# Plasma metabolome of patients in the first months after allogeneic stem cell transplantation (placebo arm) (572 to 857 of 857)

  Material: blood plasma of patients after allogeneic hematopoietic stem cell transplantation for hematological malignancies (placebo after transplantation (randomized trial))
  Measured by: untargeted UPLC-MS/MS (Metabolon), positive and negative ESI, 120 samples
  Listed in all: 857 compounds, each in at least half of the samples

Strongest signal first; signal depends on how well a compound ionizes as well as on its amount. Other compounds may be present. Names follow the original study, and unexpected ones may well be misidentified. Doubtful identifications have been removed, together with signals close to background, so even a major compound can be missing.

| rank | compound |
| --- | --- |
| 572 | FA 22:3 |
| 573 | PI 16:0_18:2 |
| 574 | Dodecanedioic acid |
| 575 | 2-Aminophenol sulfate |
| 576 | 3-Hydroxyoctanoic acid |
| 577 | 3-Methylglutaric acid or 2-Methylglutaric acid |
| 578 | Succinimide |
| 579 | 3beta,7beta-Dihydroxy-5-cholestenoic acid |
| 580 | Dimethyl sulfone |
| 581 | CAR 24:1 (tentative) |
| 582 | Xylose |
| 583 | DG 16:1_20:4 (tentative) |
| 584 | Arabinose |
| 585 | Guanidoacetic acid |
| 586 | gamma-Glu-His |
| 587 | 5-Hydroxy-2-methylpyridine sulfate |
| 588 | 5-Methyluridine |
| 589 | alpha-Amino-epsilon-caprolactam |
| 590 | S-Methylcysteine |
| 591 | 3-Hydroxy-2-methylpyridine sulfate |
| 592 | Levulinoylcarnitine |
| 593 | Pimeloylcarnitine or 3-Methyladipoylcarnitine |
| 594 | MG 20:4 |
| 595 | CAR 20:0 (tentative) |
| 596 | 1-Carboxyethylvaline |
| 597 | epsilon-(gamma-Glutamyl)lysine |
| 598 | Ferulic acid 4-sulfate |
| 599 | Taurolithocholic acid 3-sulfate |
| 600 | Propyl 4-hydroxybenzoate sulfate |
| 601 | Guanidinosuccinic acid |
| 602 | N-Acetyl-beta-alanine |
| 603 | Tetrahydrocortisol glucuronide |
| 604 | 2-Hydroxy-3-methylpentanoic acid |
| 605 | N-Palmitoyl serine |
| 606 | FA 20:1;DC (tentative) |
| 607 | Cholic acid |
| 608 | 3-Hydroxyhexanoic acid |
| 609 | Dihomo-linolenoylcholine |
| 610 | N-Acetylglutamine |
| 611 | LPG 16:0 (tentative) |
| 612 | LPC 24:0 |
| 613 | 4-Hydroxyphenylacetoylcarnitine |
| 614 | N-Acetylglucosamine or N-Acetylgalactosamine |
| 615 | LPE P-18:1 (tentative) |
| 616 | 3-Hydroxyhippuric acid |
| 617 | 2-Hydroxyisocaproic acid |
| 618 | Cer 32:1;O2 (tentative) |
| 619 | CAR 20:2 (tentative) |
| 620 | Lanthionine |
| 621 | 21-Hydroxypregnenolone disulfate |
| 622 | 2-Aminoadipic acid |
| 623 | Methylsuccinoylcarnitine |
| 624 | LPA 18:2 (tentative) |
| 625 | N6-Acetyllysine |
| 626 | 2'-O-Methylcytidine |
| 627 | 17alpha-Hydroxypregnanolone glucuronide |
| 628 | Suberic acid |
| 629 | Phenylacetylcarnitine |
| 630 | Anthranilic acid |
| 631 | 2-Hydroxyglutaric acid |
| 632 | Ethyl alpha-glucopyranoside |
| 633 | 2-Isopropylmalic acid |
| 634 | 3beta,7alpha-Dihydroxy-5-cholestenoic acid |
| 635 | LPG 18:2 (tentative) |
| 636 | 1-Carboxyethylphenylalanine |
| 637 | Vanillylmandelic acid |
| 638 | Valeric acid |
| 639 | C-Glycosyltryptophan |
| 640 | Cholest-4-en-3-one |
| 641 | 3-Phosphoglyceric acid |
| 642 | 4-Hydroxyphenylacetic acid |
| 643 | N-Palmitoylglycine |
| 644 | Perfluorooctanoic acid |
| 645 | 1-Ribosylimidazoleacetic acid (tentative) |
| 646 | Hypotaurine |
| 647 | 2,3-Dihydroxy-2-methylbutanoic acid |
| 648 | 5alpha-Androstane-3alpha,17beta-diol disulfate |
| 649 | PE 16:0_18:0 (tentative) |
| 650 | Heme |
| 651 | Thyroxine |
| 652 | Isobutyrylglycine |
| 653 | 4-Allylpyrocatechol sulfate |
| 654 | S-Allylcysteine |
| 655 | FA 24:6 |
| 656 | Pristanic acid |
| 657 | CAR 4:0;DC |
| 658 | DG 18:2_18:3 (tentative) |
| 659 | 1-Methylhistidine |
| 660 | Docosanedioic acid |
| 661 | cis-3,4-Methyleneheptanoic acid |
| 662 | Dopamine 4-sulfate |
| 663 | 2-Methoxyhydroquinone sulfate |
| 664 | Ethyl beta-D-glucopyranoside |
| 665 | Azelaic acid |
| 666 | N-Oleoyl taurine |
| 667 | N-Acetylvaline |
| 668 | N-Acetylphenylalanine |
| 669 | Salicyluric acid |
| 670 | LPG 18:0 |
| 671 | Ribitol |
| 672 | 2-Hydroxybehenic acid |
| 673 | gamma-Glu-Glu |
| 674 | 1,3,7-Trimethyluric acid |
| 675 | Sphingadienine |
| 676 | N-Oleoyl serine |
| 677 | 2-Hydroxylauric acid |
| 678 | gamma-Glu-Cit (tentative) |
| 679 | 3-Ureidopropionic acid |
| 680 | Spermidine |
| 681 | CAR 8:0;DC |
| 682 | Maltose |
| 683 | 5alpha-Androstane-3alpha,17beta-diol monosulfate |
| 684 | N-Acetylasparagine |
| 685 | 1,3-Dimethyluric acid |
| 686 | Methylguanidine |
| 687 | Pregnanediol 3-O-glucuronide |
| 688 | Dihydrothymine |
| 689 | Glycerol 3-phosphate |
| 690 | 4-Hydroxyphenylacetylglutamine |
| 691 | Etiocholanolone glucuronide |
| 692 | Pro-Gly |
| 693 | MG 20:3 |
| 694 | 4-Hydroxyglutamic acid |
| 695 | 2-Hydroxyeicosanoic acid (tentative) |
| 696 | beta-Citrylglutamic acid |
| 697 | 5alpha-Pregnane-3beta,20beta-diol monosulfate |
| 698 | Androsterone glucuronide |
| 699 | 3-Methylcytidine |
| 700 | Dihydrocaffeic acid sulfate |
| 701 | Tetradecadienedioic acid (tentative) |
| 702 | 1-Methyluric acid |
| 703 | CAR 18:1;OH |
| 704 | PE 16:0_16:0 (tentative) |
| 705 | Androstanediol monosulfate |
| 706 | PE 18:2_18:2 (tentative) |
| 707 | Acetaminophen sulfate |
| 708 | LPA 16:0 |
| 709 | CAR 22:0 (tentative) |
| 710 | 6-Bromotryptophan |
| 711 | Sebacic acid |
| 712 | 7-Methyluric acid |
| 713 | FA 10:1 |
| 714 | 12,13-DiHOME |
| 715 | 4-Acetylcatechol sulfate |
| 716 | CAR 22:6 (tentative) |
| 717 | N-Palmitoyltaurine |
| 718 | 9,10-DiHOME |
| 719 | N-Acetylcitrulline |
| 720 | Cortisone |
| 721 | Succinoyltaurine |
| 722 | LPA 20:4 |
| 723 | Hexanoylglutamine |
| 724 | Propionylglycine |
| 725 | N-Acetylhistidine |
| 726 | S-(2-Carboxyethyl)cysteine |
| 727 | Isoursodeoxycholic acid sulfate |
| 728 | Glycerophosphoglycerol |
| 729 | Hydroquinone sulfate |
| 730 | N-Acetylleucine |
| 731 | N-Acetylglucosaminylasparagine |
| 732 | Methyl glucopyranoside |
| 733 | FA 12:1;DC (tentative) |
| 734 | Vanillactic acid |
| 735 | N-Acetylaspartylglutamic acid |
| 736 | 5-Methylthioribose |
| 737 | N-Stearoyltaurine |
| 738 | Deoxyuridine |
| 739 | 3-Hydroxysebacic acid |
| 740 | Vanilloylglycine |
| 741 | N-Acetyltyrosine |
| 742 | Phenylpyruvic acid |
| 743 | 5alpha-Androstane-3beta,17alpha-diol disulfate |
| 744 | N-Acetyltryptophan |
| 745 | 3-Hydroxydodecanedioic acid (tentative) |
| 746 | N6-Carbamoylthreonyladenosine |
| 747 | Cortolone glucuronide |
| 748 | Isovalerylglycine |
| 749 | Taurodeoxycholic acid 3-sulfate |
| 750 | Linoleoyl ethanolamide |
| 751 | 4-Oxoretinoic acid |
| 752 | 3-(3-Hydroxyphenyl)propanoic acid |
| 753 | gamma-Glu-Tyr |
| 754 | 1-Carboxyethylleucine |
| 755 | 5alpha-Pregnane-diol disulfate |
| 756 | Picolinoylglycine |
| 757 | CAR 22:5 (tentative) |
| 758 | SPB 16:1;O2 (tentative) |
| 759 | cis-3,4-Methyleneheptanoylglycine |
| 760 | MG 22:6 |
| 761 | 3-Acetylphenol sulfate |
| 762 | gamma-Glu-Ile (tentative) |
| 763 | 2-Hydroxydecanedioic acid |
| 764 | 3-Ethylcatechol sulfate |
| 765 | N2,N5-Diacetylornithine |
| 766 | alpha-CEHC sulfate |
| 767 | Maltol sulfate |
| 768 | 3-Hydroxypyridine glucuronide |
| 769 | Acisoga |
| 770 | Dihydrouracil |
| 771 | 5alpha-Pregnane-3beta,20alpha-diol monosulfate |
| 772 | 5-Hydroxyhexanoic acid |
| 773 | 5alpha-Androstan-3alpha,17alpha-diol monosulfate |
| 774 | Pantoic acid |
| 775 | 2-Butenoylglycine |
| 776 | Eugenol sulfate |
| 777 | gamma-CEHC |
| 778 | N-Acetyl-2-aminoadipic acid |
| 779 | 1-Carboxyethylisoleucine |
| 780 | CAR 22:4 (tentative) |
| 781 | Inosine |
| 782 | o-Cresol sulfate |
| 783 | 2-Methoxyresorcinol sulfate |
| 784 | N-Formylanthranilic acid |
| 785 | Tartaric acid |
| 786 | 2-Naphthol sulfate |
| 787 | 5alpha-Androstane-3beta,17beta-diol monosulfate |
| 788 | trans-2-Hexenoylglycine |
| 789 | 2-Hydroxy-4-(methylthio)butanoic acid |
| 790 | CAR 22:1 (tentative) |
| 791 | N-Linoleoyltaurine (tentative) |
| 792 | Oxindole |
| 793 | p-Cresol glucuronide (tentative) |
| 794 | Isocitric lactone |
| 795 | Ile-Gly |
| 796 | N-Acetyl-3-methylhistidine (tentative) |
| 797 | 4-Acetylphenol sulfate |
| 798 | 4-Methoxyphenol sulfate |
| 799 | 3-Indoleglyoxylic acid |
| 800 | N-Acetylisoleucine |
| 801 | 3-Methoxytyramine sulfate |
| 802 | 11beta-Hydroxyandrosterone 3-glucuronide |
| 803 | Hexanoylglycine |
| 804 | 6-Aminopenicillanic acid |
| 805 | 5alpha-Androstane-3alpha,17alpha-diol disulfate |
| 806 | Mesobilirubinogen |
| 807 | 3,7-Dimethyluric acid |
| 808 | 2-Hydroxyacetaminophen sulfate (tentative) |
| 809 | Phenylacetylglutamic acid |
| 810 | N-Carbamoylvaline |
| 811 | Pregnanolone sulfate or Allopregnanolone sulfate |
| 812 | Linoleoylglycine |
| 813 | 2-Hydroxycaproic acid |
| 814 | Sumiki's acid |
| 815 | Dihydroferulic acid sulfate |
| 816 | Glycohyocholic acid |
| 817 | Leu-Gly |
| 818 | Indoleacetyl glutamine |
| 819 | Succinyladenosine |
| 820 | 4-Methylhexanoylglutamine |
| 821 | Gentisic acid |
| 822 | Xanthurenic acid |
| 823 | Dihydroferulic acid |
| 824 | S-Adenosylhomocysteine |
| 825 | 3-(3-Amino-3-carboxypropyl)uridine (tentative) |
| 826 | gamma-Glu-Trp |
| 827 | 1-Carboxyethyltyrosine |
| 828 | 2-Acetamidophenol sulfate |
| 829 | 8-Methoxykynurenic acid |
| 830 | Homovanillic acid |
| 831 | Val-Gly |
| 832 | Vanillic alcohol sulfate |
| 833 | Glycomuricholic acid |
| 834 | Methyl phosphate |
| 835 | N-Acetylkynurenine |
| 836 | Furaneol sulfate |
| 837 | Phenylacetic acid |
| 838 | Glycocholic acid glucuronide |
| 839 | m-Tyramine sulfate |
| 840 | Cinnamoylglycine |
| 841 | 2'-O-Methyluridine |
| 842 | FAD |
| 843 | Umbelliferone sulfate |
| 844 | N-Acetylalliin |
| 845 | Testosterone sulfate |
| 846 | Tetrahydrocortisol sulfate |
| 847 | Indole-3-carboxylic acid |
| 848 | Cholic acid glucuronide |
| 849 | Catechol glucuronide |
| 850 | Riboflavin |
| 851 | Estrone sulfate |
| 852 | Cytidine |
| 853 | 2,4,6-Trihydroxybenzoic acid |
| 854 | Xanthosine |
| 855 | N6-Methyladenosine |
| 856 | 3-Hydroxyphenylacetylglutamine |
| 857 | 3beta-Hydroxy-5-cholenoic acid |